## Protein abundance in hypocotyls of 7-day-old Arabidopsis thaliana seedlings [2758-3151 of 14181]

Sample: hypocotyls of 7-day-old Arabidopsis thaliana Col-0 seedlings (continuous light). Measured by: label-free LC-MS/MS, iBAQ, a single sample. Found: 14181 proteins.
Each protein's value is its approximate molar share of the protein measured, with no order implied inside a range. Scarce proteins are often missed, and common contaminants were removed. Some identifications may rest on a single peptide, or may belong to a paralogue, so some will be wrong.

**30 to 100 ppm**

| gene | accession | protein |
| --- | --- | --- |
| AAE1 | F4HUK6 | Butanoate--CoA ligase AAE1 |
| AAPT1 | O82567 | Choline/ethanolaminephosphotransferase 1 |
| ABC1K1 | Q8RWG1 | Protein ACTIVITY OF BC1 COMPLEX KINASE 1, chloroplastic |
| ABCB19 | Q9LJX0 | ABC transporter B family member 19 |
| ABCB25 | Q9LVM1 | ABC transporter B family member 25, mitochondrial |
| ABCC1 | Q9C8G9 | ABC transporter C family member 1 |
| ACX2 | O65201 | Acyl-coenzyme A oxidase 2, peroxisomal |
| AGD8 | Q8H100 | Probable ADP-ribosylation factor GTPase-activating protein AGD8 |
| AGD9 | Q9FIQ0 | Probable ADP-ribosylation factor GTPase-activating protein AGD9 |
| AHA3 | P20431 | ATPase 3, plasma membrane-type |
| AIR9 | F4IIU4 | 187-kDa microtubule-associated protein AIR9 |
| AK1 | Q9LYU8 | Aspartokinase 1, chloroplastic |
| AK2 | O23653 | Aspartokinase 2, chloroplastic |
| ALDH3I1 | Q8W033 | Aldehyde dehydrogenase family 3 member I1, chloroplastic |
| ALT3 | Q8W583 | Acyl-acyl carrier protein thioesterase ATL3, chloroplastic |
| ALY3 | Q94EH8 | THO complex subunit 4C |
| APL2 | P55230 | Glucose-1-phosphate adenylyltransferase large subunit 2, chloroplastic |
| ARGAH1 | P46637 | Arginase 1, mitochondrial |
| ASA2 | P32069 | Anthranilate synthase alpha subunit 2, chloroplastic |
| ASP4 | P46646 | Aspartate aminotransferase, cytoplasmic isozyme 2 |
| At1g02335 | Q9FZ27 | Germin-like protein subfamily 2 member 2 |
| At1g04350 | P93824 | 1-aminocyclopropane-1-carboxylate oxidase homolog 6 |
| At1g06650 | Q8H1S4 | 1-aminocyclopropane-1-carboxylate oxidase homolog 3 |
| At1g07040 | Q9LMJ7 | 2-oxoadipate dioxygenase/decarboxylase, chloroplastic |
| At1g08370 | Q9SJF3 | mRNA-decapping enzyme-like protein |
| At1g12800 | AT1G12800 | Uncharacterized protein At1g12800 |
| At1g14010 | Q8GYG1 | Transmembrane emp24 domain-containing protein p24delta7 |
| At1g14450 | Q9M9R9 | NADH dehydrogenase [ubiquinone] 1 beta subcomplex subunit 3-B |
| At1g15125 | AT1G15125 | S-adenosyl-L-methionine-dependent methyltransferases superfamily protein |
| At1g18250 | P50699 | Thaumatin-like protein |
| At1g19450 | Q93YP9 | Sugar transporter ERD6-like 4 |
| At1g21065 | AT1G21065 | Uncharacterized protein At1g21065 |
| At1g21080 | AT1G21080 | At1g21080/T22I11_9 |
| At1g21900 | Q8RWM6 | Transmembrane emp24 domain-containing protein p24delta5 |
| At1g27190 | O04567 | Probable inactive receptor kinase At1g27190 |
| At1g29980 | AT1G29980 | Uncharacterized protein T1P2.9 |
| At1g30700 | Q9SA85 | Berberine bridge enzyme-like 8 |
| At1g43690 | AT1G43690 | Uncharacterized protein At1g43690 |
| At1g51160 | AT1G51160 | Trafficking protein particle complex subunit |
| At1g51560 | AT1G51560 | CREG-like beta-barrel domain-containing protein |
| At1g52600 | AT1G52600 | Signal peptidase complex catalytic subunit SEC11 |
| At1g53430 | C0LGG8 | Probable LRR receptor-like serine/threonine-protein kinase At1g53430 |
| At1g55090 | Q9C723 | Glutamine-dependent NAD(+) synthetase |
| At1g56000 | AT1G56000 | FAD/NAD(P)-binding oxidoreductase family protein |
| At1g60990 | Q681Y3 | Putative transferase At1g60990, chloroplastic |
| At1g63290 | AT1G63290 | Ribulose-phosphate 3-epimerase |
| At1g65020 | AT1G65020 | At1g65020 |
| At1g65985 | AT1G65985 | Uncharacterized protein At1g65985 |
| At1g66070 | AT1G66070 | Eukaryotic translation initiation factor 3 subunit J |
| At1g66250 | Q9C7U5 | Glucan endo-1,3-beta-glucosidase 2 |
| At1g67350 | AT1G67350 | At1g67350 |
| At1g70570 | AT1G70570 | Anthranilate phosphoribosyltransferase |
| At1g73110 | AT1G73110 | Ribulose bisphosphate carboxylase/oxygenase activase, chloroplastic |
| At1g73180 | AT1G73180 | Eukaryotic translation initiation factor 2A |
| At1g77060 | O49290 | Carboxyvinyl-carboxyphosphonate phosphorylmutase, chloroplastic |
| At1g78150 | AT1G78150 | (thale cress) hypothetical protein |
| At1g78915 | AT1G78915 | At1g78915 |
| At1g80030 | AT1G80030 | AT1G80030 protein |
| At1g80500 | AT1G80500 | Trafficking protein particle complex subunit 2 |
| AT2G04280 | AT2G04280 |  |
| At2g05540 | AT2G05540 | AT2G05540 protein |
| At2g07360 | AT2G07360 | Uncharacterized protein At2g07360 |
| At2g14835 | AT2G14835 | Expressed protein |
| At2g18770 | AT2G18770 | Signal recognition particle receptor subunit beta |
| At2g20940 | AT2G20940 | DUF1279 domain-containing protein |
| At2g25950 | AT2G25950 | PITH domain protein (DUF1000) |
| AT2G30000 | AT2G30000 |  |
| At2g31490 | AT2G31490 | At2g31490 |
| At2g32600 | AT2G32600 | At2g32600/T26B15.16 |
| At2g34160 | O22969 | Uncharacterized protein At2g34160 |
| At2g34970 | AT2G34970 | Translation initiation factor eIF2B subunit epsilon |
| At2g35450 | AT2G35450 | Uncharacterized protein At2g35450 |
| At2g35820 | AT2G35820 | Uncharacterized protein At2g35820 |
| At2g36145 | AT2G36145 | Expressed protein |
| At2g36885 | AT2G36885 | Expressed protein |
| At2g38870 | AT2G38870 | Protease inhibitor |
| At2g40730 | AT2G40730 | CTEXP |
| At2g44760 | AT2G44760 | Dihydroorotate dehydrogenase (DUF3598) |
| At2g47010 | AT2G47010 | Calcium/calcium/calmodulin-dependent Serine/Threonine-kinase |
| At2g47060 | O80719 | Probable receptor-like protein kinase At2g47060 |
| At3g04830 | AT3G04830 | ER membrane protein complex subunit 2 |
| At3g05280 | AT3G05280 | Protein YIP |
| At3g07300 | AT3G07300 | Translation initiation factor eIF2B subunit beta |
| At3g08943 | AT3G08943 | ARM repeat superfamily protein |
| At3g09925 | AT3G09925 | Pollen Ole e 1 allergen and extensin family protein |
| At3g12130 | Q9C7C3 | Zinc finger CCCH domain-containing protein 36 |
| At3g15680 | AT3G15680 | At3g15680 |
| At3g17770 | AT3G17770 | At3g17770 |
| At3g19990 | AT3G19990 | Uncharacterized protein At3g19990 |
| At3g25150 | AT3G25150 | AT3g25150/MJL12_9 |
| At3g45190 | AT3G45190 | SIT4 phosphatase-associated family protein |
| At3g45310 | Q8RWQ9 | Thiol protease aleurain-like |
| At3g50520 | Q9SCS3 | Phosphoglycerate mutase-like protein 4 |
| At3g53100 | Q0WPI9 | GDSL esterase/lipase At3g53100 |
| At3g55430 | AT3G55430 | glucan endo-1,3-beta-D-glucosidase |
| At3g59980 | AT3G59980 | (thale cress) hypothetical protein |
| At3g62310 | Q9LZQ9 | Probable pre-mRNA-splicing factor ATP-dependent RNA helicase DEAH2 |
| At4g03020 | AT4G03020 | Transducin family protein |
| At4g09750 | AT4G09750 | NAD(P)-binding Rossmann-fold superfamily protein |
| AT4G10060 | AT4G10060 |  |
| At4g11175 | O82499 | Translation initiation factor IF-1, chloroplastic |
| At4g13350 | AT4G13350 | Uncharacterized protein AT4g13350 |
| At4g13710 | Q944R1 | Probable pectate lyase 15 |
| At4g24130 | AT4G24130 | (thale cress) hypothetical protein |
| At4g24330 | AT4G24330 | At4g24330 |
| At4g26210 | AT4G26210 | Copia-like retroelement pol polyprotein |
| At4g26870 | Q8H104 | Aspartate--tRNA ligase 1, cytoplasmic |
| At4g26910 | Q8H107 | Dihydrolipoyllysine-residue succinyltransferase component of 2-oxoglutarate dehydrogenase complex 2, mitochondrial |
| At4g29490 | AT4G29490 | Xaa-Pro dipeptidase |
| AT4G29520 | AT4G29520 |  |
| At4g29690 | AT4G29690 | At4g29690 |
| At4g32590 | AT4G32590 | 2Fe-2S ferredoxin-type domain-containing protein |
| At4g32930 | AT4G32930 | Uncharacterized protein |
| At4g37210 | AT4G37210 | Tetratricopeptide SHNi-TPR domain-containing protein |
| At5g01010 | AT5G01010 | Uncharacterized protein At5g01010 |
| At5g01210 | AT5G01210 | AT5g01210/F7J8_190 |
| At5g03345 | Q2HIM5 | Membrane magnesium transporter |
| At5g03460 | AT5G03460 | (thale cress) hypothetical protein |
| At5g03660 | AT5G03660 | Uncharacterized protein |
| At5g05200 | Q9ASX5 | Uncharacterized aarF domain-containing protein kinase At5g05200, chloroplastic |
| At5g05960 | AT5G05960 | AT5G05960 protein |
| At5g08650 | Q9FNM5 | Translation factor GUF1 homolog, chloroplastic |
| At5g11330 | AT5G11330 | FAD-binding domain-containing protein |
| At5g12950 | AT5G12950 | Proline-tRNA ligase (DUF1680) |
| At5g13140 | AT5G13140 | Pollen Ole e 1 allergen and extensin family protein |
| At5g14170 | Q9FMT4 | SWI/SNF complex component SNF12 homolog |
| At5g14540 | AT5G14540 | AT5G14540 protein |
| At5g16730 | Q9LFE4 | WEB family protein At5g16730, chloroplastic |
| AT5G17070 | AT5G17070 |  |
| At5g18800 | Q8LGE7 | NADH dehydrogenase [ubiquinone] 1 alpha subcomplex subunit 8-B |
| At5g18970 | AT5G18970 | (thale cress) hypothetical protein |
| AT5G19290 | AT5G19290 |  |
| At5g20050 | Q94C25 | Probable receptor-like protein kinase At5g20050 |
| At5g20140 | AT5G20140 | (thale cress) hypothetical protein |
| At5g23250 | Q8LAD2 | Succinate--CoA ligase [ADP-forming] subunit alpha-2, mitochondrial |
| At5g27410 | Q9ASR4 | Branched-chain-amino-acid aminotransferase-like protein 2 |
| At5g28040 | F4K5T4 | Probable transcription factor At5g28040 |
| At5g35170 | Q8VYL1 | Adenylate kinase 5, chloroplastic |
| At5g37475 | AT5G37475 | Eukaryotic translation initiation factor 3 subunit J |
| At5g39080 | AT5G39080 | Uncharacterized protein |
| AT5G40490 | AT5G40490 |  |
| At5g42765 | AT5G42765 | Uncharacterized protein |
| At5g47840 | Q9FIJ7 | Adenylate kinase 2, chloroplastic |
| At5g48020 | AT5G48020 | 2-oxoglutarate (2OG) and Fe(II)-dependent oxygenase superfamily protein |
| At5g48790 | AT5G48790 | LOW PSII ACCUMULATION protein (DUF1995) |
| At5g49555 | AT5G49555 | Pyridine nucleotide-disulfide oxidoreductase domain-containing protein 2 |
| At5g49980 | Q9LTX2 | Transport inhibitor response 1-like protein |
| AT5G51400 | AT5G51400 |  |
| At5g53620 | AT5G53620 | DUF7725 domain-containing protein |
| At5g57040 | AT5G57040 | VOC domain-containing protein |
| At5g57700 | AT5G57700 | Sialidase domain-containing protein |
| At5g64030 | Q8L7V3 | Probable methyltransferase PMT26 |
| At5g64430 | AT5G64430 | At5g64430 |
| At5g65840 | AT5G65840 | Thioredoxin superfamily protein |
| At5g67630 | AT5G67630 | RuvB-like helicase |
| ATG3 | Q0WWQ1 | Autophagy-related protein 3 |
| ATJ2 | P42825 | Chaperone protein dnaJ 2 |
| AXR4 | Q9FZ33 | Protein AUXIN RESPONSE 4 |
| BAG4 | Q8RX71 | BAG family molecular chaperone regulator 4 |
| BCCP2 | Q9LLC1 | Biotin carboxyl carrier protein of acetyl-CoA carboxylase 2, chloroplastic |
| BGAL5 | Q9MAJ7 | Beta-galactosidase 5 |
| BGAL9 | Q9SCV3 | Beta-galactosidase 9 |
| BGLU40 | Q9FZE0 | Beta-glucosidase 40 |
| BIG3 | Q9LPC5 | Brefeldin A-inhibited guanine nucleotide-exchange protein 3 |
| BRN1 | Q8LFS6 | RNA-binding protein BRN1 |
| BSL1 | Q8L7U5 | Serine/threonine-protein phosphatase BSL1 |
| BSL2 | Q9SJF0 | Serine/threonine-protein phosphatase BSL2 |
| CAND1 | Q8L5Y6 | Cullin-associated NEDD8-dissociated protein 1 |
| CARK1 | Q9LUT0 | Receptor-like cytoplasmic kinase 1 |
| CCR4-1 | Q8W0Z9 | Carbon catabolite repressor protein 4 homolog 1 |
| CCT6A | Q9M888 | T-complex protein 1 subunit zeta 1 |
| CDKA-1 | P24100 | Cyclin-dependent kinase A-1 |
| CHI3 | Q8VZW3 | Probable chalcone--flavanone isomerase 3 |
| CJD1 | Q93WG3 | Protein CHLOROPLAST J-LIKE DOMAIN 1, chloroplastic |
| CKA2 | Q08466 | Casein kinase II subunit alpha-2 |
| CKL2 | Q9CAI5 | Casein kinase 1-like protein 2 |
| CLPC2 | Q9SXJ7 | Chaperone protein ClpC2, chloroplastic |
| COB | Q94KT8 | Protein COBRA |
| CPFTSY | O80842 | Cell division protein FtsY homolog, chloroplastic |
| CPN60B3 | C0Z361 | Chaperonin 60 subunit beta 3, chloroplastic |
| CpNIFS3 | Q3E6S9 | Probable L-cysteine desulfhydrase, chloroplastic |
| CRTISO | Q9M9Y8 | Prolycopene isomerase, chloroplastic |
| CRWN2 | Q9SAF6 | Protein CROWDED NUCLEI 2 |
| CSI1 | F4IIM1 | Protein CELLULOSE SYNTHASE INTERACTIVE 1 |
| CSN1 | P45432 | COP9 signalosome complex subunit 1 |
| CSN2 | Q8W207 | COP9 signalosome complex subunit 2 |
| CSN6A | Q8W206 | COP9 signalosome complex subunit 6a |
| CSP3 | Q94C69 | Cold shock domain-containing protein 3 |
| CTF2B | AT2G29720 |  |
| CUL1 | Q94AH6 | Cullin-1 |
| CURT1B | Q8LCA1 | Protein CURVATURE THYLAKOID 1B, chloroplastic |
| CURT1D | Q8LDD3 | Protein CURVATURE THYLAKOID 1D, chloroplastic |
| CYP19-2 | Q9SKQ0 | Peptidyl-prolyl cis-trans isomerase CYP19-2 |
| CYP71B28 | Q9SAE3 | Cytochrome P450 71B28 |
| CYP81F4 | Q9SZU1 | Cytochrome P450 81F4 |
| CYSD2 | Q9SXS7 | Bifunctional L-3-cyanoalanine synthase/cysteine synthase D2 |
| D2HGDH | O23240 | D-2-hydroxyglutarate dehydrogenase, mitochondrial |
| DELTA-OAT | Q9FNK4 | Ornithine aminotransferase, mitochondrial |
| DGAT2 | Q9ASU1 | Diacylglycerol O-acyltransferase 2 |
| DIR14 | Q9T019 | Dirigent protein 14 |
| DIR19 | Q9C523 | Dirigent protein 19 |
| DJA6 | Q9SJZ7 | Chaperone protein dnaJ A6, chloroplastic |
| DRP3A | Q8S944 | Dynamin-related protein 3A |
| E1-BETA-2 | O64688 | Pyruvate dehydrogenase E1 component subunit beta-3, chloroplastic |
| EIF(ISO)4E | O04663 | Eukaryotic translation initiation factor isoform 4E |
| EIF2A | Q9FE78 | Eukaryotic translation initiation factor 2 subunit alpha |
| EMB2247 | F4KE63 | Valine--tRNA ligase, chloroplastic/mitochondrial 2 |
| emb2742 | AT3G12670 |  |
| EPSIN2 | Q67YI9 | Clathrin interactor EPSIN 2 |
| ERF1-1 | Q39097 | Eukaryotic peptide chain release factor subunit 1-1 |
| ETFB | Q9LSW8 | Electron transfer flavoprotein subunit beta, mitochondrial |
| EXLA1 | Q9LZT4 | Expansin-like A1 |
| FER3 | Q9LYN2 | Ferritin-3, chloroplastic |
| FKFBP | Q9MB58 | 6-phosphofructo-2-kinase/fructose-2,6-bisphosphatase |
| FLU | Q940U6 | Protein FLUORESCENT IN BLUE LIGHT, chloroplastic |
| FTIP4 | Q9C8H3 | FT-interacting protein 4 |
| FTRA2 | Q8LBP6 | Ferredoxin-thioredoxin reductase subunit A2, chloroplastic |
| FTSH11 | Q9FGM0 | ATP-dependent zinc metalloprotease FTSH 11, chloroplastic/mitochondrial |
| FTSH3 | Q84WU8 | ATP-dependent zinc metalloprotease FTSH 3, mitochondrial |
| GALAK | Q8VYG2 | Galacturonokinase |
| GAMMA-ADR | Q84K16 | AP-1 complex subunit gamma-1 |
| GAUT9 | Q9FWA4 | Probable galacturonosyltransferase 9 |
| GEBPL | Q9SB42 | GLABROUS1 enhancer-binding protein-like |
| GET3B | A1L4Y1 | ATPase GET3B |
| GGH3 | Q9ZV85 | Probable gamma-glutamyl hydrolase 3 |
| GGT3 | Q9M0G0 | Glutathione hydrolase 3 |
| GLCAK1 | Q93ZC9 | Glucuronokinase 1 |
| GLUTRBP | Q9LU39 | Glutamyl-tRNA reductase-binding protein, chloroplastic |
| GSTU17 | Q9FUS8 | Glutathione S-transferase U17 |
| GSTU8 | Q9SR36 | Glutathione S-transferase U8 |
| GYRBM | Q94BZ7 | DNA gyrase subunit B, mitochondrial |
| HAG2 | Q9FJT8 | Histone acetyltransferase type B catalytic subunit |
| HCF164 | O23166 | Thioredoxin-like protein HCF164, chloroplastic |
| HIPL2 | Q94F08 | HIPL2 protein |
| HISN6A | AT5G10330 |  |
| HMGB4 | Q42344 | High mobility group B protein 4 |
| HMGB5 | O49597 | High mobility group B protein 5 |
| HSP70-16 | Q9SAB1 | Heat shock 70 kDa protein 16 |
| HSP70-8 | Q9SKY8 | Heat shock 70 kDa protein 8 |
| HST | Q9FI78 | Shikimate O-hydroxycinnamoyltransferase |
| I-2 | Q9LTK0 | Protein phosphatase inhibitor 2 |
| IDH2 | P93032 | Isocitrate dehydrogenase [NAD] regulatory subunit 2, mitochondrial |
| ILA | F4I893 | Protein ILITYHIA |
| ILL1 | P54969 | IAA-amino acid hydrolase ILR1-like 1 |
| IMPA3 | O04294 | Importin subunit alpha-3 |
| INVE | Q9FK88 | Alkaline/neutral invertase E, chloroplastic |
| IPK2a | Q9LY23 | Inositol polyphosphate multikinase alpha |
| ISA1 | O04196 | Isoamylase 1, chloroplastic |
| ISA3 | Q9M0S5 | Isoamylase 3, chloroplastic |
| ISCA | Q9XIK3 | Iron-sulfur assembly protein IscA, chloroplastic |
| ISPE | O81014 | 4-diphosphocytidyl-2-C-methyl-D-erythritol kinase, chloroplastic |
| JAL16 | O80735 | Jacalin-related lectin 16 |
| JAL36 | Q9LIF8 | Jacalin-related lectin 36 |
| KAT5 | Q570C8 | 3-ketoacyl-CoA thiolase 5, peroxisomal |
| KING1 | Q8LBB2 | SNF1-related protein kinase regulatory subunit gamma-1 |
| LCB1 | Q94IB8 | Long chain base biosynthesis protein 1 |
| LESV | Q5EAH9 | Protein LIKE EARLY STARVATION, chloroplastic |
| LON1 | P93655 | Lon protease homolog 1, mitochondrial |
| LPA2 | F4KDA6 | Protein LPA2 |
| LRX1 | O65375 | Leucine-rich repeat extensin-like protein 1 |
| LSM4 | F4K4E3 | Sm-like protein LSM4 |
| LSM7 | Q9SI54 | Sm-like protein LSM7 |
| MRF1 | Q94BR1 | MA3 DOMAIN-CONTAINING TRANSLATION REGULATORY FACTOR 1 |
| MRS2-11 | Q058N4 | Magnesium transporter MRS2-11, chloroplastic |
| MSBP2 | Q9M2Z4 | Membrane steroid-binding protein 2 |
| MSRB3 | Q9M0Z6 | Peptide methionine sulfoxide reductase B3 |
| MTACP2 | O80800 | Acyl carrier protein 2, mitochondrial |
| MTN1 | Q9T0I8 | 5'-methylthioadenosine nucleosidase |
| NADKC | Q0WUY1 | Calmodulin calcium-dependent NAD kinase |
| ndhJ | P56754 | NAD(P)H-quinone oxidoreductase subunit J, chloroplastic |
| NFYB2 | Q9FGJ3 | Nuclear transcription factor Y subunit B-2 |
| NHL1 | Q9SRN0 | NDR1/HIN1-like protein 1 |
| NOP5-1 | O04658 | Probable nucleolar protein 5-1 |
| NRPB11 | Q38859 | DNA-directed RNA polymerases II, IV and V subunit 11 |
| NRPB9B | Q8L5V0 | DNA-directed RNA polymerases II, IV and V subunit 9B |
| NUP50A | Q9C829 | Nuclear pore complex protein NUP50A |
| OVA1 | Q9M2T9 | Methionine--tRNA ligase, chloroplastic/mitochondrial |
| P4H1 | Q9ZW86 | Prolyl 4-hydroxylase 1 |
| P58IPK | Q9LYW9 | DnaJ protein P58IPK homolog |
| PABN1 | Q93VI4 | Polyadenylate-binding protein 1 |
| PAL3 | P45725 | Phenylalanine ammonia-lyase 3 |
| PBB2 | Q7DLS1 | Proteasome subunit beta type-7-B |
| PDAT1 | Q9FNA9 | Phospholipid:diacylglycerol acyltransferase 1 |
| PDCB3 | Q9FZ86 | PLASMODESMATA CALLOSE-BINDING PROTEIN 3 |
| PDIL5-1 | Q8GYD1 | Protein disulfide-isomerase 5-1 |
| PDIL5-4 | Q9T042 | Protein disulfide-isomerase 5-4 |
| PER27 | Q43735 | Peroxidase 27 |
| PER33 | P24101 | Peroxidase 33 |
| PERK1 | Q9LV48 | Proline-rich receptor-like protein kinase PERK1 |
| PES1 | Q9ZVN2 | Phytyl ester synthase 1, chloroplastic |
| PEX14 | Q9FXT6 | Peroxisomal membrane protein PEX14 |
| PEX22 | Q9LSX7 | Peroxisome biogenesis protein 22 |
| PEX7 | Q9XF57 | Peroxisome biogenesis protein 7 |
| PGDH3 | Q9LT69 | D-3-phosphoglycerate dehydrogenase 3, chloroplastic |
| PH1 | Q9ST43 | Pleckstrin homology domain-containing protein 1 |
| PHOT1 | O48963 | Phototropin-1 |
| PHOT2 | P93025 | Phototropin-2 |
| PIFI | Q9LVZ5 | Protein POST-ILLUMINATION CHLOROPHYLL FLUORESCENCE INCREASE, chloroplastic |
| PIP | P93732 | Proline iminopeptidase |
| PK | Q8W1X2 | Pyridoxal kinase |
| PLSP1 | Q8H0W1 | Chloroplast processing peptidase |
| PMI1 | Q9C8E6 | Protein PLASTID MOVEMENT IMPAIRED 1 |
| PMP | AT3G24160 |  |
| PMRT15 | Q8GWT4 | Protein arginine N-methyltransferase 1.5 |
| PNSB1 | Q9S9N6 | Photosynthetic NDH subunit of subcomplex B 1, chloroplastic |
| PNSB2 | Q94AQ8 | Photosynthetic NDH subunit of subcomplex B 2, chloroplastic |
| PNSL4 | Q9SCY3 | Photosynthetic NDH subunit of lumenal location 4, chloroplastic |
| PP2AA3 | Q38951 | Serine/threonine-protein phosphatase 2A 65 kDa regulatory subunit A gamma isoform |
| PP2AB2 | Q39247 | Serine/threonine protein phosphatase 2A 55 kDa regulatory subunit B beta isoform |
| PPA5 | O82597 | Soluble inorganic pyrophosphatase 5 |
| PPH1 | P49599 | Protein phosphatase 2C 57 |
| PRMT10 | Q9MAT5 | Protein arginine N-methyltransferase PRMT10 |
| PRS3 | Q93Z66 | Ribose-phosphate pyrophosphokinase 3, chloroplastic |
| PSAE2 | Q9S714 | Photosystem I reaction center subunit IV B, chloroplastic |
| PSAG | Q9S7N7 | Photosystem I reaction center subunit V, chloroplastic |
| PTC52 | Q8W496 | Protochlorophyllide-dependent translocon component 52, chloroplastic |
| PTI11 | Q8H1G6 | PTI1-like tyrosine-protein kinase 1 |
| PU1 | Q8GTR4 | Pullulanase 1, chloroplastic |
| PVA13 | Q84WW5 | Vesicle-associated protein 1-3 |
| RABA2A | O04486 | Ras-related protein RABA2a |
| RABB1B | Q38922 | Ras-related protein RABB1b |
| RABG3E | Q9XI98 | Ras-related protein RABG3e |
| RAD23A | Q84L32 | Probable ubiquitin receptor RAD23a |
| RBG4 | Q9LIS2 | Glycine-rich RNA-binding protein 4, mitochondrial |
| RBG6 | Q9FZ84 | Small ribosomal subunit protein mS86 |
| REC1 | F4HS99 | Protein REDUCED CHLOROPLAST COVERAGE 1 |
| RER2 | Q9C9Z3 | Protein RETICULATA-RELATED 2, chloroplastic |
| RH21 | P93008 | DEAD-box ATP-dependent RNA helicase 21 |
| RH37 | Q84W89 | DEAD-box ATP-dependent RNA helicase 37 |
| RHIP1 | Q84K90 | RGS1-HXK1-interacting protein 1 |
| RHON1 | Q94K75 | Rho-N domain-containing protein 1, chloroplastic |
| RIBA1 | P47924 | Bifunctional riboflavin biosynthesis protein RIBA 1, chloroplastic |
| RLP51 | Q9SN38 | Receptor-like protein 51 |
| RNJ | Q84W56 | Ribonuclease J |
| RNP1 | Q8W034 | Heterogeneous nuclear ribonucleoprotein 1 |
| RPL24C | O22165 | Probable ribosome biogenesis protein RLP24 |
| RPN9B | Q8GYA6 | 26S proteasome non-ATPase regulatory subunit 13 homolog B |
| RPS15D | Q9FY64 | Small ribosomal subunit protein uS19x |
| RPT2 | Q682S0 | Root phototropism protein 2 |
| S-ACP-DES1 | Q9LF04 | Stearoyl-[acyl-carrier-protein] 9-desaturase 1, chloroplastic |
| SAL3 | Q8GY63 | Probable 3'(2'),5'-bisphosphate nucleotidase 3 |
| SBTI1.1 | Q84WS0 | Subtilisin-like protease SBT1.1 |
| SCPL51 | Q67Y83 | Serine carboxypeptidase-like 51 |
| SCPL7 | Q9SQX6 | Serine carboxypeptidase-like 7 |
| SCY1 | Q38885 | Preprotein translocase subunit SCY1, chloroplastic |
| SDR | Q9ZW19 | Tropinone reductase homolog At2g29360 |
| SEC221 | Q94AU2 | 25.3 kDa vesicle transport protein SEC22-1 |
| SEC24C | Q9M081 | Protein transport protein SEC24 C |
| SEC8 | Q93YU5 | Exocyst complex component SEC8 |
| SIP1-1 | Q9M8W5 | Aquaporin SIP1-1 |
| SKL2 | O82290 | Probable inactive shikimate kinase like 2, chloroplastic |
| SKP1A | Q39255 | SKP1-like protein 1A |
| SPPA | Q9C9C0 | Serine protease SPPA, chloroplastic |
| SRK2G | P43292 | Serine/threonine-protein kinase SRK2G |
| SSL5 | Q9CAZ7 | Protein STRICTOSIDINE SYNTHASE-LIKE 5 |
| SUS6 | Q9FX32 | Sucrose synthase 6 |
| SWEET17 | Q84WN3 | Bidirectional sugar transporter SWEET17 |
| SYCO | F4IPY2 | Cysteine--tRNA ligase, chloroplastic/mitochondrial |
| TAAC | Q9M024 | Thylakoid ADP,ATP carrier protein, chloroplastic |
| TATA | Q9LKU2 | Sec-independent protein translocase protein TATA, chloroplastic |
| TDX | Q8VWG7 | TPR repeat-containing thioredoxin TDX |
| TH2 | F4KFT7 | Bifunctional TH2 protein, mitochondrial |
| TIC100 | Q8LPR8 | Protein TIC 100 |
| TIC214 | P56785 | Protein TIC 214 |
| TIC32 | A2RVM0 | Short-chain dehydrogenase TIC 32, chloroplastic |
| TIC56 | Q7Y1W1 | Protein TIC 56, chloroplastic |
| TIF3D1 | P56820 | Eukaryotic translation initiation factor 3 subunit D |
| TIM17-2 | Q9SP35 | Mitochondrial import inner membrane translocase subunit TIM17-2 |
| TIM22-2 | Q94EH2 | Chloroplastic import inner membrane translocase subunit TIM22-2 |
| TIP41L | Q8VXY4 | TIP41-like protein |
| TOL3 | Q9LPL6 | TOM1-like protein 3 |
| TOM6 | Q9XIA7 | Mitochondrial import receptor subunit TOM6 homolog |
| TRM9 | Q94A09 | tRNA (carboxymethyluridine(34)-5-O)-methyltransferase |
| TRX4 | Q39239 | Thioredoxin H4 |
| TTL | Q9LVM5 | Uric acid degradation bifunctional protein TTL |
| U2AF65B | Q8L716 | Splicing factor U2af large subunit B |
| UBA2 | P92974 | Ubiquitin-activating enzyme E1 2 |
| UBA2A | Q9LES2 | UBP1-associated protein 2A |
| UBA2C | Q9LKA4 | UBP1-associated protein 2C |
| UBC28 | Q94F47 | Ubiquitin-conjugating enzyme E2 28 |
| UBC7 | Q42540 | Ubiquitin-conjugating enzyme E2 7 |
| UFD1 | AT2G21270 |  |
| UGD4 | Q9FM01 | UDP-glucose 6-dehydrogenase 4 |
| UGE4 | Q9C7W7 | UDP-glucose 4-epimerase 4 |
| UGT73B4 | Q7Y232 | UDP-glycosyltransferase 73B4 |
| UGT76C5 | Q9FI97 | UDP-glycosyltransferase 76C5 |
| UGT85A2 | Q9ZWJ3 | UDP-glycosyltransferase 85A2 |
| URH2 | Q8LAC4 | Probable uridine nucleosidase 2 |
| VCL1 | Q93VQ0 | Protein VACUOLELESS1 |
| VPS18 | F4IDS7 | Vacuolar sorting protein 18 |
| WDL5 | Q94C48 | Protein WVD2-like 5 |
| XPO1 | Q9SMV6 | Protein EXPORTIN 1A |
| ycf3 | P61843 | Photosystem I assembly protein Ycf3 |
| YCF37 | AT2G23670 |  |